Title: PC P-18:0_20:5

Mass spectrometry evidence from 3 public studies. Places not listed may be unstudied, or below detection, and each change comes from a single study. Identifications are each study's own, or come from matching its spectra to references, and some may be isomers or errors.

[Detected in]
- blood serum (Homo sapiens)  1 study
- blood plasma (Mus musculus)  1 study
- blood serum (Rattus norvegicus)  1 study